# Metabolite changes in blackcurrant berries (cv. Narve Viking) ripened at 12 °C versus 18 °C under natural long days, positive ion mode

Potted blackcurrant plants were kept in a phytotron at constant 12 °C or 18 °C under natural long days (about 18 h) during the last three weeks of berry ripening. Ripe berries were profiled by untargeted liquid chromatography–mass spectrometry in positive ion mode, with putative annotations from accurate mass.

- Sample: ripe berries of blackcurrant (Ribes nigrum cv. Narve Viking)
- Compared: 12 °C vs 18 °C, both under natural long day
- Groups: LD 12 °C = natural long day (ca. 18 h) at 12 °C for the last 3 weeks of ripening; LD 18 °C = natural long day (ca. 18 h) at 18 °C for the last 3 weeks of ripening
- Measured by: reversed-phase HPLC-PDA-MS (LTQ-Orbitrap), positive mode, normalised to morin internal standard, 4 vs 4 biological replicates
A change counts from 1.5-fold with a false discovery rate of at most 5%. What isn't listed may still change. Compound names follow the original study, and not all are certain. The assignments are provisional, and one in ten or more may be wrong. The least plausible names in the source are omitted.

Of 33 compounds tested, none was higher and 4 lower in “LD 12 °C” than in “LD 18 °C”.

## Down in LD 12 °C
metabolite,factor,consistent_replicates
Tryptophan,2.9×,4/4
Delphinidin 3-(6-p-coumaroyl)glucoside,2.4×,4/4
Phenylalanine,1.8×,4/4
Cyanidin coumaroyl glucoside,1.8×,4/4

All the changes listed are decreases at the cooler temperature. They include the aromatic amino acids tryptophan and phenylalanine and two coumaroylated anthocyanins. Similar reductions are seen at 12 °C under short days with or without night interruption.